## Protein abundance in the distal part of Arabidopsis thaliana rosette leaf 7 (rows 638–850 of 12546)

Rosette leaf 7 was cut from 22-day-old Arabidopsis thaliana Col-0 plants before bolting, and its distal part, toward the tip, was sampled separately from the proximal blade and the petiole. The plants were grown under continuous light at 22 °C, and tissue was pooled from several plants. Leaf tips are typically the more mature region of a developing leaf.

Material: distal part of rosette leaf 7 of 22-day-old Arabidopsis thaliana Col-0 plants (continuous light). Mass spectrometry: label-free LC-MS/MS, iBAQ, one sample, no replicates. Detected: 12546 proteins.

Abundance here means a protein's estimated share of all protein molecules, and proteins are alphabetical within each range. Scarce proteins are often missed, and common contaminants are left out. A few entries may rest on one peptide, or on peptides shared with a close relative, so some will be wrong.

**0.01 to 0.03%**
gene	accession	protein name
AAC2	P40941	ADP,ATP carrier protein 2, mitochondrial
ABCG36	Q9XIE2	ABC transporter G family member 36
accD	P56765	Acetyl-coenzyme A carboxylase carboxyl transferase subunit beta, chloroplastic
ACO1	Q42560	Aconitate hydratase 1
AHB2	O24521	Anaerobic nitrite reductase AHB2
AIG2B	Q9MBH2	Protein AIG2 B
AIP1-2	Q9LV35	Actin-interacting protein 1-2
AIR12	Q94BT2	Auxin-induced in root cultures protein 12
ALDH10A8	Q9S795	Aminoaldehyde dehydrogenase ALDH10A8, chloroplastic
APA1	O65390	Aspartic proteinase A1
APS4	Q9S7D8	ATP sulfurylase 4, chloroplastic
APXT	Q42593	L-ascorbate peroxidase T, chloroplastic
ASN2	Q9LV77	Asparagine synthetase [glutamine-hydrolyzing] 2
ASPG1	Q9LS40	Protein ASPARTIC PROTEASE IN GUARD CELL 1
At1g01080	AT1G01080	RNA-binding (RRM/RBD/RNP motifs) family protein
At1g01170	AT1G01170	(thale cress) hypothetical protein
At1g04420	AT1G04420	Aldo/keto reducatase family protein
At1g08110	Q8H0V3	Lactoylglutathione lyase
At1g13930	Q9XI93	Nodulin-related protein 2
At1g14345	AT1G14345	NAD(P)-linked oxidoreductase superfamily protein
At1g29880	O23627	Glycine--tRNA ligase, mitochondrial 1
At1g32220	Q9FVR6	Uncharacterized protein At1g32220, chloroplastic
At1g52510	AT1G52510	(thale cress) hypothetical protein
At1g60710	Q93ZN2	Probable aldo-keto reductase 4
At1g66430	Q9C524	Probable fructokinase-6, chloroplastic
At1g70730	Q9SGC1	Probable phosphoglucomutase, cytoplasmic 2
AT1G74910	AT1G74910	
At1g75280	P52577	Isoflavone reductase homolog P3
At1g80480	AT1G80480	CobW C-terminal domain-containing protein
At2g19940	Q93Z70	Probable N-acetyl-gamma-glutamyl-phosphate reductase, chloroplastic
At2g21250	AT2G21250	NAD(P)-linked oxidoreductase superfamily protein
At2g21870	Q9SJ12	Probable ATP synthase 24 kDa subunit, mitochondrial
AT2G30200	AT2G30200	
At2g34460	Q8H124	Uncharacterized protein At2g34460, chloroplastic
At2g36580	AT2G36580	Pyruvate kinase
At2g39080	AT2G39080	Uncharacterized protein At2g39080
At2g39855	AT2G39855	Uncharacterized protein
At2g44920	O22160	Thylakoid lumenal 15 kDa protein 1, chloroplastic
At3g05730	Q9M9M3	Defensin-like protein 205
At3g11780	AT3G11780	MD-2-related lipid recognition domain-containing protein / ML domain-containing protein
At3g13930	Q8RWN9	Dihydrolipoyllysine-residue acetyltransferase component 2 of pyruvate dehydrogenase complex, mitochondrial
At3g16530	Q9LK72	Lectin-like protein At3g16530
At3g24170	P48641	Glutathione reductase, cytosolic
At3g49470	Q94JX9	Nascent polypeptide-associated complex subunit alpha-like protein 2
AT3G52230	AT3G52230	
AT3G53990	AT3G53990	
At3g61870	AT3G61870	Plant/protein
At3g62120	Q9M1R2	Proline--tRNA ligase, cytoplasmic
At4g09040	AT4G09040	Uncharacterized protein AT4g09040
At4g10300	AT4G10300	(S)-ureidoglycine aminohydrolase cupin domain-containing protein
At4g13200	Q8LDV3	Uncharacterized protein At4g13200, chloroplastic
At4g22690	AT4G22690	Putative cytochrome P450 protein
At4g24830	Q9SZX3	Argininosuccinate synthase, chloroplastic
At4g31480	Q9SV21	Coatomer subunit beta-1
At4g39970	Q680K2	Haloacid dehalogenase-like hydrolase domain-containing protein At4g39970
At5g08300	P68209	Succinate--CoA ligase [ADP-forming] subunit alpha-1, mitochondrial
At5g10160	AT5G10160	3-hydroxyacyl-[acyl-carrier-protein] dehydratase
At5g19140	AT5G19140	(thale cress) hypothetical protein
At5g20950	AT5G20950	Beta-D-glucan exohydrolase-like protein
At5g52840	Q9FLX7	Probable NADH dehydrogenase [ubiquinone] 1 alpha subcomplex subunit 5, mitochondrial
At5g55070	Q9FLQ4	Dihydrolipoyllysine-residue succinyltransferase component of 2-oxoglutarate dehydrogenase complex 1, mitochondrial
AT5G62350	AT5G62350	
At5g64460	Q9FGF0	Phosphoglycerate mutase-like protein 1
At5g66530	AT5G66530	glucose-6-phosphate 1-epimerase
ATOZI1	AT4G00860	
BAM3	O23553	Beta-amylase 3, chloroplastic
BCA4	Q94CE4	Beta carbonic anhydrase 4
BGLU44	Q9LV33	Beta-glucosidase 44
BTF3	Q9SMW7	Basic transcription factor 3
CAC2	O04983	Biotin carboxylase, chloroplastic
CAC3	Q9LD43	Acetyl-coenzyme A carboxylase carboxyl transferase subunit alpha, chloroplastic
CAD4	P48523	Cinnamyl alcohol dehydrogenase 4
CAP1	O65902	Cyclase-associated protein 1
CARA	Q9LVW7	Carbamoyl phosphate synthase small chain, chloroplastic
CARB	Q42601	Carbamoyl phosphate synthase arginine-specific large chain, chloroplastic
CBSX3	Q9LEV3	CBS domain-containing protein CBSX3, mitochondrial
CCB1	Q9LSE4	Protein COFACTOR ASSEMBLY OF COMPLEX C SUBUNIT B CCB1, chloroplastic
CCD1	O65572	Carotenoid 9,10(9',10')-cleavage dioxygenase 1
CCOAOMT1	O49499	Caffeoyl-CoA O-methyltransferase 1
CCT4	Q9LV21	T-complex protein 1 subunit delta
CGR2	Q9M2Y6	Probable pectin methylesterase CGR2
CHLH	Q9FNB0	Magnesium-chelatase subunit ChlH, chloroplastic
COX6B-1	Q9S7L9	Cytochrome c oxidase subunit 6b-1
CP12-2	Q9LZP9	Calvin cycle protein CP12-2, chloroplastic
CRT1	O04151	Calreticulin-1
CYOP	Q949P2	Probable cytosolic oligopeptidase A
CYP20-1	Q9SP02	Peptidyl-prolyl cis-trans isomerase CYP20-1
CYP37	P82869	Peptidyl-prolyl cis-trans isomerase CYP37, chloroplastic
CYT1	O22287	Mannose-1-phosphate guanylyltransferase 1
CYTB5-D	Q9ZWT2	Cytochrome B5 isoform D
DAPF	Q9LFG2	Diaminopimelate epimerase, chloroplastic
DEGP2	O82261	Protease Do-like 2, chloroplastic
DHAD	Q9LIR4	Dihydroxy-acid dehydratase, chloroplastic
DHS2	Q00218	Phospho-2-dehydro-3-deoxyheptonate aldolase 2, chloroplastic
DIM	Q39085	Delta(24)-sterol reductase
DIT1	Q9LXV3	Dicarboxylate transporter 1, chloroplastic
DPE2	Q8RXD9	4-alpha-glucanotransferase DPE2
EMB1144	P57720	Chorismate synthase, chloroplastic
EMB3003	Q9C8P0	Dihydrolipoyllysine-residue acetyltransferase component 5 of pyruvate dehydrogenase complex, chloroplastic
ENODL19	Q9STZ8	Early nodulin-like protein 19
FBA6	Q9SJQ9	Fructose-bisphosphate aldolase 6, cytosolic
FDC1	O23344	Ferredoxin C 1, chloroplastic
FFC	P37107	Signal recognition particle subunit SRP54, chloroplastic
FQR1	Q9LSQ5	NAD(P)H dehydrogenase (quinone) FQR1
GDI1	Q96254	Guanosine nucleotide diphosphate dissociation inhibitor 1
GDI2	O24653	Guanosine nucleotide diphosphate dissociation inhibitor 2
GEP	Q8VZF3	Probable glutamyl endopeptidase, chloroplastic
GRF1	P42643	14-3-3-like protein GF14 chi
GRF2	Q01525	14-3-3-like protein GF14 omega
GRXC4	Q8LFQ6	Glutaredoxin-C4
GRXS12	Q8LBS4	Monothiol glutaredoxin-S12, chloroplastic
GSDA	Q94BU8	Guanosine deaminase
GSTU13	Q9FUS6	Glutathione S-transferase U13
HHL1	Q8LDL0	Protein HHL1, chloroplastic
HINT1	Q8GUN2	Adenylylsulfatase HINT1
HIRD11	Q9SLJ2	Dehydrin HIRD11
HISN1A	Q9S762	ATP phosphoribosyltransferase 1, chloroplastic
HISN1B	Q8GSJ1	ATP phosphoribosyltransferase 2, chloroplastic
HPR2	Q9CA90	Glyoxylate/hydroxypyruvate reductase A HPR2
HSP70-3	O65719	Heat shock 70 kDa protein 3
HXK1	Q42525	Hexokinase-1
ISPF	Q9CAK8	2-C-methyl-D-erythritol 2,4-cyclodiphosphate synthase, chloroplastic
KAS2	Q9C9P4	3-oxoacyl-[acyl-carrier-protein] synthase II, chloroplastic
LRX4	Q9LHF1	Leucine-rich repeat extensin-like protein 4
LTPG6	F4I082	Non-specific lipid transfer protein GPI-anchored 6
MAP1B	Q9FV52	Methionine aminopeptidase 1B, chloroplastic
MDAR5	P92947	Monodehydroascorbate reductase, chloroplastic/mitochondrial
MLP43	Q9SSK5	MLP-like protein 43
MSRB2	Q9C5C8	Peptide methionine sulfoxide reductase B2, chloroplastic
NAP1;2	Q9ZUP3	Nucleosome assembly protein 1;2
ndhK	P56756	NAD(P)H-quinone oxidoreductase subunit K, chloroplastic
NDPK3	O49203	Nucleoside diphosphate kinase III, chloroplastic/mitochondrial
NIA2	P11035	Nitrate reductase [NADH] 2
NMT3	Q9C6B9	Phosphoethanolamine N-methyltransferase 3
OST48	Q944K2	Dolichyl-diphosphooligosaccharide--protein glycosyltransferase 48 kDa subunit
PAB2	P42731	Polyadenylate-binding protein 2
PAD1	P30186	Proteasome subunit alpha type-7-A
PAE1	O81149	Proteasome subunit alpha type-5-A
PAE7	Q940J8	Pectin acetylesterase 7
PAP26	Q949Y3	Bifunctional purple acid phosphatase 26
PAP3	O82291	Probable plastid-lipid-associated protein 3, chloroplastic
PATL2	Q56ZI2	Patellin-2
PBA1	Q8LD27	Proteasome subunit beta type-6
PBE1	O23717	Proteasome subunit beta type-5-A
PBF1	P42742	Proteasome subunit beta type-1
PBG1	Q7DLR9	Proteasome subunit beta type-4
PDH-E1 ALPHA	O24457	Pyruvate dehydrogenase E1 component subunit alpha-3, chloroplastic
PDH-E1 BETA	Q9C6Z3	Pyruvate dehydrogenase E1 component subunit beta-2, chloroplastic
PGD3	Q9FFR3	6-phosphogluconate dehydrogenase, decarboxylating 3, chloroplastic
PHS1	Q9LIB2	Alpha-glucan phosphorylase 1
PIP1-5	Q8LAA6	Probable aquaporin PIP1-5
PKP1	Q9LIK0	Plastidial pyruvate kinase 1, chloroplastic
PLAT2	Q9SIE7	PLAT domain-containing protein 2
PNSB1	Q9S9N6	Photosynthetic NDH subunit of subcomplex B 1, chloroplastic
PNSB2	Q94AQ8	Photosynthetic NDH subunit of subcomplex B 2, chloroplastic
PNSL4	Q9SCY3	Photosynthetic NDH subunit of lumenal location 4, chloroplastic
PPA2	P21216	Soluble inorganic pyrophosphatase 2
PPC3-1.2	Q9SIU8	Probable protein phosphatase 2C 20
PPD1	O23403	PsbP domain-containing protein 1, chloroplastic
PPOX1	P55826	Protoporphyrinogen oxidase 1, chloroplastic
PURA	Q96529	Adenylosuccinate synthetase, chloroplastic
PYRE-F	Q42586	Uridine 5'-monophosphate synthase
RABB1C	P92963	Ras-related protein RABB1c
RABE1C	P28186	Ras-related protein RABE1c
RABG3F	Q9LS94	Ras-related protein RABG3f
RABH1B	O80501	Ras-related protein RABH1b
RACK1C	Q9LV28	Small ribosomal subunit protein RACK1x
RAF1.1	Q9LKR8	Rubisco accumulation factor 1.1, chloroplastic
RANBP1A	Q9LMK7	Ran-binding protein 1 homolog a
RBP45B	Q9SAB3	Polyadenylate-binding protein RBP45B
RCCR	Q8LDU4	Red chlorophyll catabolite reductase, chloroplastic
RHM1	Q9SYM5	Trifunctional UDP-glucose 4,6-dehydratase/UDP-4-keto-6-deoxy-D-glucose 3,5-epimerase/UDP-4-keto-L-rhamnose-reductase RHM1
RPL13AA	Q9SFU1	Large ribosomal subunit protein uL13z
RPL18	Q9SX68	Large ribosomal subunit protein uL18c
RPL19A	Q9SRX2	Large ribosomal subunit protein eL19x
RPL19C	P49693	Large ribosomal subunit protein eL19y
rpl23-A	P61845	Large ribosomal subunit protein uL23cz/uL23cy
RPL28C	Q9M0E2	Large ribosomal subunit protein eL28y
RPL31B	Q9STR1	Large ribosomal subunit protein eL31y
rpl32	P61847	Large ribosomal subunit protein bL32c
RPN11	Q9LT08	26S proteasome non-ATPase regulatory subunit 14 homolog
RPS14A	Q9SIH0	Small ribosomal subunit protein uS11z
RPS16C	Q42340	Small ribosomal subunit protein uS9x
RPS20	Q9ASV6	Small ribosomal subunit protein bS20c
RPS24A	Q9SS17	Small ribosomal subunit protein eS24z
RPS7B	Q9M885	Small ribosomal subunit protein eS7y
RPT1A	Q9SSB5	26S proteasome regulatory subunit 7 homolog A
RPT6A	Q9C5U3	26S proteasome regulatory subunit 8 homolog A
RRF	Q9M1X0	Ribosome-recycling factor, chloroplastic
RTNLB1	Q9SUR3	Reticulon-like protein B1
SAL1	Q42546	3'(2'),5'-bisphosphate nucleotidase 1
SAM1	P23686	S-adenosylmethionine synthase 1
SAM2	P17562	S-adenosylmethionine synthase 2
SAR1A	O04834	Small COPII coat GTPase SAR1A
SBT1.4	Q9LVJ1	Subtilisin-like protease SBT1.4
SPP2	Q9SJ66	Probable sucrose-phosphatase 2
SPR1	Q9SJW3	Protein SPIRAL1
SQD1	O48917	UDP-sulfoquinovose synthase, chloroplastic
SSU3	Q9LYT7	3-isopropylmalate dehydratase small subunit 3
STIC2	O82230	Nucleoid-associated protein At2g24020, chloroplastic
SUR1	Q9SIV0	S-alkyl-thiohydroximate lyase SUR1
TIC40	Q9FMD5	Protein TIC 40, chloroplastic
TIC55	Q9SK50	Protein TIC 55, chloroplastic
TIF3D1	P56820	Eukaryotic translation initiation factor 3 subunit D
TOC75-3	Q9STE8	Protein TOC75-3, chloroplastic
VHA-a3	Q8W4S4	V-type proton ATPase subunit a3
VHA-D	Q9XGM1	V-type proton ATPase subunit D
VHA-H	Q9LX65	V-type proton ATPase subunit H
VSP1	O49195	Vegetative storage protein 1
XTH6	Q8LF99	Probable xyloglucan endotransglucosylase/hydrolase protein 6
XYL1	Q9S7Y7	Alpha-xylosidase 1
ycf4	P56788	Photosystem I assembly protein Ycf4
ZEP	Q9FGC7	Zeaxanthin epoxidase, chloroplastic